TG 48:0

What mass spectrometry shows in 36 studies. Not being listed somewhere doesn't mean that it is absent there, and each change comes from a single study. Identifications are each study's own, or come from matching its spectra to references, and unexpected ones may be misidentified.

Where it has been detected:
* blood plasma (Homo sapiens): 7 studies
* liver (Mus musculus): 3 studies
* blood serum (Homo sapiens): 2 studies
* young adult (Caenorhabditis elegans): 1 study
* cultured cells (Chaetoceros tenuissimus): 1 study
* seed (Chenopodium album): 1 study
* seed (Chenopodium formosanum): 1 study
* seed (Chenopodium quinoa): 1 study
* Huh7 cells (Homo sapiens): 1 study
* HEK293T cells (Homo sapiens): 1 study
* skeletal muscle (Homo sapiens): 1 study
* heart left ventricle (Homo sapiens): 1 study
* breast cancer cell lines (Homo sapiens): 1 study
* neuroblastoma PDX-derived organoid cells (Homo sapiens): 1 study
* urine (Homo sapiens): 1 study
* breast milk (Homo sapiens): 1 study
* esophageal squamous cell carcinoma cells (Homo sapiens): 1 study
* OVCAR-8 cells (Homo sapiens): 1 study
* monocyte-derived macrophages (Homo sapiens with Mycobacterium tuberculosis): 1 study
* gastrocnemius muscle (Mus musculus): 1 study
* heart (Mus musculus): 1 study
* brown adipose tissue (Mus musculus): 1 study
* bone marrow-derived megakaryocytes (Mus musculus): 1 study
* ovary (Mytilus edulis): 1 study
* testis (Mytilus edulis): 1 study
* cultured cells (Saccharomyces cerevisiae): 1 study
* leaf (Solanum lycopersicum): 1 study
* fruit pericarp (Solanum lycopersicum): 1 study
* ocean water column (microbial community): 1 study

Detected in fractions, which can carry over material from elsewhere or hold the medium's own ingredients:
* Huh7 cells, Golgi apparatus (Homo sapiens): 1 study
* skin surface, fingerprint residue (Homo sapiens): 1 study
* blood plasma, very-low-density lipoproteins (Homo sapiens): 1 study
* brain, synaptic junctions (Mus musculus): 1 study
* brain, crude synaptosomal fraction (Rattus norvegicus): 1 study
* brain, synaptic junctions (Rattus norvegicus): 1 study

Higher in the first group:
* fasting blood plasma from people | congenital lipodystrophy vs healthy controls | 3.4-fold (n=14)
* blood plasma of healthy adult volunteers | 4 h after high-carbohydrate breakfast vs fasted baseline | 29-fold (n=10)
* blood plasma of healthy adult volunteers | 9 h into high-carbohydrate meal feeding vs fasted baseline | 12-fold (n=9)
* megakaryocytes from bone marrow of C57BL/6J mice | day 7 thrombopoietin culture vs freshly isolated day 0 | 2.4-fold (n=3)

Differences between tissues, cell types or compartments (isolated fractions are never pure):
* Mytilus edulis | ovary vs testis | 2-fold higher (n=43)